# Serum metabolites in female rats given Roundup at 50 mg/kg/day glyphosate compared with untreated rats

Female Sprague-Dawley rats drank water containing the EU Roundup herbicide formulation MON 52276 at a dose equivalent to 50 mg glyphosate per kg body weight per day for 90 days, and their serum was compared with that of rats given plain tap water. Besides glyphosate, which inhibits the shikimate pathway of plants and bacteria, Roundup formulations contain surfactant co-formulants.

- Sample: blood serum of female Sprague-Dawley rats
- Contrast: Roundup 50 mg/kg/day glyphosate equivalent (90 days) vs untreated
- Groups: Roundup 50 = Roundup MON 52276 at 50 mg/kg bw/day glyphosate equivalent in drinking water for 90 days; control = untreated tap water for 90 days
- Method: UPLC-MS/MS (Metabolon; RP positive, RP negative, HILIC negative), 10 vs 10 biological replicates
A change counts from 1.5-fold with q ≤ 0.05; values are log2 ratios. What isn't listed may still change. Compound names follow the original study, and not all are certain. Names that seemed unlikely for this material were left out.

Of 719 compounds tested, 7 were higher and 1 lower in “Roundup 50” than in “control”.

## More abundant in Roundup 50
metabolite,log2 fold change
Phosphocreatine,+1.2
1-Methylnicotinamide,+1.0
Nicotinamide N-oxide,+0.9
N2-Acetylornithine,+0.9
N-Acetyl-1-methylhistidine,+0.8
Phosphate,+0.7
Indoleacetylglycine,+0.7

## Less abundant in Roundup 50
compound,log2 fold change
Glutaric acid,-1.0

The nicotinamide catabolites 1-methylnicotinamide and nicotinamide N-oxide are raised, as they also are after the six-pesticide mixture and the high Roundup dose. Phosphocreatine and phosphate also increase. Phosphocreatine is mainly intracellular, so its serum level can be affected by release from cells during blood handling.